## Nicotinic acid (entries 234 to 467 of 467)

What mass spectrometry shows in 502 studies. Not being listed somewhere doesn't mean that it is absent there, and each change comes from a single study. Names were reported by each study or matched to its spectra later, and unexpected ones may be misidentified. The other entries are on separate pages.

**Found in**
- feces (Mus musculus with Limosilactobacillus fermentum)  1 study
- MSIE cells (Mus musculus)  1 study
- gastrocnemius muscle (Mus musculus)  1 study
- liver tumor (Mus musculus)  1 study
- colorectal tumor (Mus musculus)  1 study
- colonic contents (Mus musculus)  1 study
- gut contents (Mus musculus)  1 study
- intestinal contents (Mus musculus with Escherichia coli)  1 study
- stomach (Mus musculus)  1 study
- small intestinal content (Mus musculus)  1 study
- epididymal white adipose tissue (Mus musculus)  1 study
- skeletal muscle (Mus musculus)  1 study
- visceral white adipose tissue (Mus musculus)  1 study
- CD8-positive T cells (Mus musculus)  1 study
- embryonic stem cells (Mus musculus)  1 study
- urine (Mus musculus)  1 study
- kidney (Mus musculus)  1 study
- uterus (Mus musculus)  1 study
- peritoneal macrophages (Mus musculus)  1 study
- bone marrow stromal cells (Mus musculus)  1 study
- cultured cells (Mycobacterium tuberculosis)  1 study
- post-larva (Mytilus edulis)  1 study
- leaf (Nicotiana benthamiana)  1 study
- leaf (Nicotiana tabacum with Enterobacter hormaechei)  1 study
- root (Nicotiana tabacum)  1 study
- cultured cells (Nostoc sp.)  1 study
- blood serum (Oreochromis niloticus)  1 study
- developing grain (Oryza sativa)  1 study
- leaf (Oryza sativa)  1 study
- colonic contents (Ovis aries)  1 study
- feces (Ovis aries)  1 study
- blood serum (Ovis aries)  1 study
- rumen contents (Ovis aries)  1 study
- longissimus dorsi muscle (Ovis aries)  1 study
- milk (Ovis aries)  1 study
- fruit (Panax ginseng)  1 study
- feces (Panthera tigris altaica)  1 study
- rhizome (Paris fargesii)  1 study
- rhizome (Paris forrestii)  1 study
- rhizome (Paris polyphylla)  1 study
- rhizome (Paris polyphylla var. yunnanensis)  1 study
- hepatopancreas (Penaeus vannamei)  1 study
- mycelium (Penicillium italicum)  1 study
- cultured cells (Phaeodactylum tricornutum)  1 study
- mycelium (Pholiota adiposa)  1 study
- leaf (Pisum sativum)  1 study
- hemolymph (Plagiodera versicolora)  1 study
- phloem (Populus tremula)  1 study
- cambium (Populus tremula)  1 study
- expanding xylem (Populus tremula)  1 study
- mature xylem (Populus tremula)  1 study
- cultured cells (Prochlorococcus marinus)  1 study
- cultured cells (Prymnesium sp.)  1 study
- cultured cells (Pseudomonas protegens)  1 study
- colon (Rattus norvegicus)  1 study
- esophagus (Rattus norvegicus)  1 study
- intestinal contents (Rattus norvegicus)  1 study
- feces (Rhinolophus ferrumequinum)  1 study
- gill (Scapharca subcrenata)  1 study
- shoot (Secale cereale)  1 study
- midgut (Sesamia inferens)  1 study
- intestinal contents (Siniperca chuatsi)  1 study
- leaf (Solanum lycopersicum)  1 study
- root tip (Solanum lycopersicum)  1 study
- ovary (Solanum lycopersicum)  1 study
- leaf (Solanum tuberosum)  1 study
- root (Sorghum bicolor)  1 study
- cultured cells (Streptococcus pyogenes)  1 study
- cultured cells (Streptomyces clavuligerus)  1 study
- cultured cells (Streptomyces coelicolor)  1 study
- cultured cells (Streptomyces virginiae)  1 study
- embryo (Strongylocentrotus purpuratus)  1 study
- immature Sertoli cells (Sus scrofa)  1 study
- biceps femoris muscle (Sus scrofa)  1 study
- blood plasma (Sus scrofa)  1 study
- feces (Sus scrofa)  1 study
- cervix (Sus scrofa)  1 study
- milk (Sus scrofa)  1 study
- blood serum (Sus scrofa)  1 study
- ileum (Sus scrofa)  1 study
- jejunal contents (Sus scrofa)  1 study
- pupa (Telenomus remus)  1 study
- cultured cells (Thalassiosira sp.)  1 study
- larva (Thitarodes xiaojinensis with Ophiocordyceps sinensis)  1 study
- feces (Trachemys scripta elegans)  1 study
- fruiting body (Tremella fuciformis)  1 study
- anther (Triticum aestivum with Fusarium graminearum)  1 study
- grain (Triticum aestivum)  1 study
- mycelium (Verticillium dahliae)  1 study
- flower (Vitex negundo)  1 study
- stem (Vitex negundo)  1 study
- leaf (Vitex negundo)  1 study
- cane (Vitis vinifera)  1 study
- leaf (Vitis vinifera)  1 study
- cultured cells (Yarrowia lipolytica)  1 study
- leaf (Zea mays)  1 study
- rhizosphere soil (microbial community)  1 study
- salt marsh sediment (microbial community)  1 study
- soil (microbial community)  1 study
- grassland soil (microbial community)  1 study
- pasture forage (microbial community)  1 study
- compost (microbial community)  1 study
- soil (microbial community with Glycine max)  1 study
- facial skin (microbial community with Mus musculus)  1 study
- rhizosphere soil (microbial community with Nicotiana tabacum)  1 study
- rhizosphere soil (microbial community with Solanum lycopersicum)  1 study
- rhizosphere soil (microbial community with Solanum lycopersicum with Ralstonia solanacearum)  1 study
- rhizosphere soil (microbial community with Zea mays)  1 study
- agricultural soil (microbial community)  1 study
- fermented vegetable (microbial community with Brassica napus with Allium chrysanthum)  1 study
- in vitro gut microbiota fermentation (microbial community with Mus musculus)  1 study
- hot spring microbial mat (microbial community)  1 study
- supragingival dental plaque (microbial community with Homo sapiens)  1 study
- stinky tofu brine (microbial community with Glycine max)  1 study
- hindgut (microbial community with Bombus terrestris)  1 study

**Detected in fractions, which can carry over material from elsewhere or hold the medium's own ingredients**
- cultured cells, culture medium (Enterococcus faecalis)  2 studies
- cultured cells, culture medium (Enterococcus faecium)  2 studies
- cultured cells, culture medium (Escherichia coli)  2 studies
- cultured cells, culture medium (Saccharomyces cerevisiae)  2 studies
- cultured cells, culture medium (Acinetobacter lwoffii)  1 study
- cultured cells, culture medium (Akkermansia muciniphila)  1 study
- cell suspension culture, soluble fraction (Arabidopsis thaliana)  1 study
- seedling, exudate (Arabidopsis thaliana)  1 study
- leaf surface, surface wash (Arabidopsis thaliana)  1 study
- cultured cells, culture medium (Bifidobacterium longum)  1 study
- root apoplastic fluid, culture medium (Brassica rapa with Pseudomonas sp.)  1 study
- duodenum, mucus (Camelus bactrianus)  1 study
- jejunum, mucus (Camelus bactrianus)  1 study
- ileum, mucus (Camelus bactrianus)  1 study
- flower, culture medium (Dendrobium officinale)  1 study
- cultured cells, cell extract (Escherichia coli)  1 study
- culture medium (Escherichia coli)  1 study
- cell lysate, cell extract (Escherichia coli)  1 study
- cultured cells, culture medium (Gardnerella vaginalis)  1 study
- Ect1/E6E7 cells, culture medium (Homo sapiens)  1 study
- Ect1/E6E7 cells, culture medium (Homo sapiens with Acinetobacter lwoffii)  1 study
- urine, extracellular vesicles (Homo sapiens)  1 study
- adipocytes, culture medium (Homo sapiens)  1 study
- gastric cancer organoids, culture medium (Homo sapiens)  1 study
- cultured cells, culture medium (Lacticaseibacillus rhamnosus)  1 study
- leaf surface, surface exudates (Lactuca sativa with Escherichia coli)  1 study
- cultured cells, culture medium (Morganella morganii)  1 study
- proximal colon, mucus (Mus musculus)  1 study
- mid colon, mucus (Mus musculus)  1 study
- distal colon, mucus (Mus musculus)  1 study
- MSIE cells, culture medium (Mus musculus)  1 study
- root, root exudates (Musa acuminata)  1 study
- cultured cells, culture medium (Myxococcus xanthus)  1 study
- cultured cells, culture medium (Proteus mirabilis)  1 study
- cultured cells, culture medium (Providencia stuartii)  1 study
- root, root exudate (Prunus persica)  1 study
- cultured cells, culture medium (Rhizopus microsporus)  1 study
- cultured cells, culture medium (Saccharomyces cerevisiae with Weissella confusa)  1 study
- cultured cells, culture medium (Staphylococcus aureus)  1 study
- cultured cells, culture medium (Staphylococcus epidermidis)  1 study
- cultured cells, culture medium (Staphylococcus saprophyticus)  1 study
- cultured cells, culture medium (Weissella confusa)  1 study
- cultured cells, culture medium (microbial community)  1 study
- gut microbiome culture, culture medium (microbial community)  1 study
- in vitro gut fermenter, ascending colon compartment, culture medium (microbial community)  1 study
- in vitro gut fermenter, transverse colon compartment, culture medium (microbial community)  1 study
- biological soil crust, soil water (microbial community)  1 study

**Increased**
- ethanol-fed (alcoholic liver injury) vs control diet, both gavaged with PBS — serum of mice — 8.5-fold (n=5)
- Coxsackievirus A6 infection (5 dpi) vs uninfected — brain of ICR mice — 2.3-fold (n=6)
- Lactobacillus xujianguonis HT111-2 vs no treatment, both with DSS colitis — cecal contents of female C57BL/6N mice — 1.9-fold (n=6)
- Lactobacillus xujianguonis 06-2 vs no treatment, both with DSS colitis — cecal contents of female C57BL/6N mice — 2.4-fold (n=6)
- Sphingomonas paucimobilis-conditioned vs uninoculated LB medium — LB broth culture supernatant for Sphingomonas paucimobilis — 3.3-fold (n=3)
- human serum vs RPMI medium — Staphylococcus aureus strain BPH2819 cells — 3.2-fold (n=6)
- human serum vs RPMI medium — Staphylococcus aureus strain BPH2900 cells — 2.1-fold (n=6)
- human serum vs RPMI medium — Staphylococcus aureus strain BPH2986 cells — 1.5-fold (n=6)
- pooled human serum vs RPMI 1640 medium — cells of Streptococcus pyogenes strain PS006 (M28) — 3.9-fold (n=6)
- pooled human serum vs RPMI 1640 medium — cells of Streptococcus pyogenes strain PS003 (M77) — 1.7-fold (n=6)
- live P. distasonis culture vs heat-killed inoculum (24 h in BHI) — BHI culture supernatant of Parabacteroides distasonis NSP007 — 2.1-fold (n=3)
- E. coli-conditioned vs fresh DMEM/F12 medium — DMEM/F12 culture medium — 8.3-fold (n=5)
- 70 vs 30 days after pollination — embryos of developing Juglans mandshurica fruit — 4.7-fold (n=3)
- maternal AgTL2 knockdown vs dsGFP control, embryos at 36-38 h after laying — embryos laid by blood-fed Anopheles gambiae females — 2.4-fold (n=3)
- 1% mucin in drinking water (1 month) vs normal water — feces of male C57BL/6N mice — 2.2-fold (n=5)
- 12 months vs 6 months, vaginally delivered non-allergic infants — feces of human infants at risk of allergy — 1.9-fold (n=39)
- bacterial colonization vs germ-free, at 9 weeks — feces of gnotobiotic C57BL/6J mice — 400-fold (n=4)
- yeast colonization vs germ-free, at 9 weeks — feces of gnotobiotic C57BL/6J mice — 30-fold (n=4)
- bacteria plus yeast colonization vs germ-free, at 9 weeks — feces of gnotobiotic C57BL/6J mice — 390-fold (n=4)
- bacteria plus yeasts vs yeasts alone, at 4 weeks — feces of gnotobiotic C57BL/6J mice — 26-fold (n=3)
- paeonol 100 mg/kg vs vehicle, both with 3% DSS colitis — feces of male BALB/c mice — 1.9-fold (n=8)
- nicotinamide riboside (1 mM, 24 h) vs vehicle — culture medium conditioned for 24 h by human primary fibroblasts — 7.3-fold (n=3)
- nicotinamide riboside (1 mM, 24 h) vs vehicle, both in WRN knockdown — culture medium conditioned for 24 h by human primary fibroblasts — 8.3-fold (n=3)
- ETEC challenge vs unchallenged control — jejunum of yak calves — 3.8-fold (n=8)
- ino80 mutant vs wild type, 6 h after Botrytis cinerea inoculation — leaves of 5-6-week-old Arabidopsis thaliana plants — 1.6-fold (n=6)
- ino80 mutant vs wild type, 12 h after Botrytis cinerea inoculation — leaves of 5-6-week-old Arabidopsis thaliana plants — 1.6-fold (n=6)
- cultivar Emerald Tassels vs Coral Fountain — leaves of 2-month-old greenhouse-grown Amaranthus caudatus plants — 7.4-fold (n=3)
- cultivar Hopi Red Dye vs Golden Giant — leaves of 2-month-old greenhouse-grown Amaranthus cruentus plants — 5.4-fold (n=3)
- enolase (los2) mutant vs wild type — mature rosette leaves of 35-day-old Arabidopsis thaliana Col-0 plants grown in short days — 4.4-fold (n=6)
- Ralstonia solanacearum inoculated vs uninoculated, both at 25 °C — rhizosphere soil of tomato (Solanum lycopersicum) plants — 1.6-fold (n=6)
- Ralstonia solanacearum inoculated vs uninoculated, both at 35 °C — rhizosphere soil of tomato (Solanum lycopersicum) plants — 2.3-fold (n=6)
- lactating cows vs growing heifers, normal period — rumen fluid of lactating Holstein cows vs rumen fluid of Holstein growing heifers — 2.5-fold (n=6)
- live G. vaginalis vs untreated — culture supernatant of human THP-1 monocytic cells — 59-fold (n=3)
- live L. crispatus vs untreated — culture supernatant of human THP-1 monocytic cells — 14-fold (n=3)

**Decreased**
- DSS-induced colitis vs normal control — cecal contents of female C57BL/6N mice — 1.5-fold (n=6)
- arsenic stress vs no arsenic — Acidithiobacillus ferrooxidans BY-3 cells grown in 9K medium — 4.4-fold (n=3)
- pooled human serum vs RPMI medium (2 h) — cells of the clinical Escherichia coli isolate MS14386 — 2.7-fold (n=6)
- algU mutant vs wild type, both under 400 mM NaCl hyperosmotic stress — Pseudomonas protegens cells grown in NB medium with 400 mM NaCl to early log phase — 2-fold (n=6)
- 4-day antibiotics vs untreated, distal colon — mucus layer scraped from the distal colon of mice — 21-fold (n=8)
- 30% alcohol (8 weeks) vs no alcohol — duodenal contents of male C57BL/6 mice — 6-fold (n=6)
- cefoperazone in drinking water vs clean water — feces of mice — 2.4-fold (n=5)
- cefaclor exposure vs no antibiotic — feces of male C57BL/6J mice — 1.5-fold (n=10)
- DSS-induced colitis vs untreated control — feces of adult C57BL/6J mice — 2.6-fold (n=8)
- high-fat diet vs control diet — feces of mice — 4.4-fold (n=3)
- antibiotic cocktail (3 days) vs untreated — faeces of 8-week-old male C57BL/6 mice — 1.8-fold (n=38)
- anemia of chronic renal failure vs healthy controls — feces of adults — 1.6-fold (n=20)
- antibiotic treatment vs untreated — feces of female C57BL/6J mice — 170-fold (n=8)
- hd4 mutant vs wild type — dehusked grain of Hassawi red rice (Oryza sativa) — 1.7-fold (n=3)
- loquat honey vs loquat nectar — mature loquat (Eriobotrya japonica) honey made by honey bees vs floral nectar of loquat (Eriobotrya japonica) — 4.9-fold (n=3)
- Pediococcus pentosaceus NQ0729 pretreatment vs none, both ETEC-challenged — jejunum of yak calves — 3.9-fold (n=8)
- 10 mM NaCl vs no added salt — rosette leaves of soil-grown Arabidopsis thaliana Col-0 plants — 1.6-fold (n=6)
- sodium butyrate (5 g/L, 1 week) vs untreated, both Scgn knockout — medial prefrontal cortex of adult male C57BL/6J mice — 15-fold (n=6)
- 4-day antibiotics vs untreated, mid colon — mucus layer scraped from the mid colon of mice — 72-fold (n=8)
- CcPmk1 deletion vs wild type — mycelium of Cytospora chrysosperma strain CFCC 89981 grown 2 days in potato dextrose broth with sterilized poplar branches — 2.8-fold (n=5)
- pollinated vs unpollinated, 4 days after anthesis, wild type — ovaries of Solanum lycopersicum cv. Micro-Tom plants — 3.6-fold (n=6)
- procera mutant vs wild type, unpollinated, 2 days after anthesis — ovaries of Solanum lycopersicum cv. Micro-Tom plants — 3.4-fold (n=6)
- procera mutant vs wild type, unpollinated, 4 days after anthesis — ovaries of Solanum lycopersicum cv. Micro-Tom plants — 3.1-fold (n=6)
- 4-day antibiotics vs untreated, proximal colon — mucus layer scraped from the proximal colon of mice — 91-fold (n=8)
- October (5 °C soil, cold acclimation) vs September (20 °C soil), cv. Blue Moon — roots of field-grown Medicago sativa (alfalfa) on saline-alkali soil — 2-fold (n=4)
- cv. Zhaodong vs cv. Blue Moon, September (20 °C soil) — roots of field-grown Medicago sativa (alfalfa) on saline-alkali soil — 5.1-fold (n=4)
- 14 vs 10 days after flowering, cultivar 9311 — developing grains of field-grown Oryza sativa — 2-fold (n=4)
- 28 vs 14 days after flowering, cultivar 9311 — developing grains of field-grown Oryza sativa — 2.7-fold (n=4)
- 28 vs 14 days after flowering, cultivar Nipponbare — developing grains of field-grown Oryza sativa — 1.8-fold (n=4)
- 14 vs 10 days after flowering, cultivar Nongken 58 — developing grains of field-grown Oryza sativa — 1.5-fold (n=4); this study has 3 more such comparisons
- cultivar Hopi Red Dye vs Golden Giant — mature grains of Amaranthus cruentus — 10-fold (n=3)
- 30 days vs 0 days of fermentation — Changsha stinky tofu fermentation brine — 1.9-fold (n=6)
- 45 days vs 0 days of fermentation — Changsha stinky tofu fermentation brine — 2.4-fold (n=6)
- 60 days vs 0 days of fermentation — Changsha stinky tofu fermentation brine — 2.4-fold (n=6)
- high sugar diet (7 days) vs control diet, both refed with glucose — bodies (thorax and abdomen) of adult male Drosophila melanogaster (w1118CS) — 2-fold (n=5)

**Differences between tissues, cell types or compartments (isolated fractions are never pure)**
- cambium vs phloem — tangential cryosections of the stem wood-forming zone of mature Populus tremula trees — 1.8-fold higher (n=5)
- colonic vs duodenal contents, control mice — Mus musculus — 4.2-fold higher (n=6)
- descending colon vs ascending colon compartment — culture supernatant from the descending colon compartment of a SHIME in vitro gut fermenter inoculated with human feces vs culture supernatant from the ascending colon compartment of a SHIME in vitro gut fermenter inoculated with human feces — 5.6-fold lower (n=26)